## Metabolites of moon jellyfish (Aurelia coerulea) polyps co-cultured with Bacillus strain SG15, negative-ion LC-MS

Polyps of the moon jellyfish were kept for 32 days with a suspension of Bacillus paramycoides strain SG15, renewed every four days. This strain was isolated from seagrass rhizosphere sediment and slows the polyps' asexual budding. Each sample pools many whole polyps, profiled by untargeted reverse-phase LC-MS in negative ion mode.

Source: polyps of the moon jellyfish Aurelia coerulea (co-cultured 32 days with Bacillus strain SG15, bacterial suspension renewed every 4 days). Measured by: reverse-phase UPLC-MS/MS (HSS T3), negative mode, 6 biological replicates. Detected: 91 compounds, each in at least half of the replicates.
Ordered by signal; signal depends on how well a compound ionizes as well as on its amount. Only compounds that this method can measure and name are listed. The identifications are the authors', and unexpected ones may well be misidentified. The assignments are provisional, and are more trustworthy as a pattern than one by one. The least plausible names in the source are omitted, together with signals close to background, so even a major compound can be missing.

LPE P-18:0; Inosine; Uridine; Guanosine; Deoxyinosine; LPE 18:0; LPC 20:4; Tyrosine; LPI 18:0; Phenylalanine; Glutamic acid; Taurine; Tryptophan; PE P-18:0_20:4; Ile-Pro; gamma-Glu-Glu; Phosphate; Val-Leu; Leu-Leu; LPE 18:1; Glu-Leu.
Val-Ile; LPC 18:2; Succinic acid; Malic acid; LPE 20:5; Ser-Ile; LPC 16:1; Leu-Ile; Ile-Ile; Hypoxanthine; Thr-Leu; Glu-Phe; Leu-Val; Leu-Glu; Gly-Leu; Leu-Ala; Glucosamine 6-phosphate; Asn-Ile; Ser-Leu; Ala-Phe; Gly-Glu.
N6-Acetyllysine; Gly-Tyr; Val-Val; LPE 16:0; Phenylpyruvic acid; Citric acid; Glu-Tyr; UMP; Val-Tyr; Glycerol 3-phosphate; Ile-Tyr; Riboflavin; Leu-Asp; gamma-Glu-Val; dCMP; N-Acetylmethionine; gamma-Glu-Ile; gamma-Glu-Ala; Xanthosine; Methionine; Asp-Phe.
Asn-Phe; Ile-Phe; gamma-Glu-Met; Isocitric acid; Thr-Ile; Pantetheine; Xanthine; Glycerophosphoinositol; Aconitic acid; 2-Methylguanosine; Ribulose 5-phosphate; 2-Oxoglutaric acid; Arg-Pro; dAMP; Histidine; Val-Asn; LPC 14:0; Asparagine; Threonine; Gly-Val; Gly-Gln.
Ser-Gln; His-Leu; AMP; Glyceric acid; Hypotaurine; Citrulline; IMP.

Plasmalogen and other lysophosphatidylethanolamines, nucleosides and aromatic amino acids dominate, with many short dipeptides. Because whole polyps were extracted after prolonged exposure to live bacteria, some metabolites may come from attached or ingested Bacillus cells rather than polyp tissue.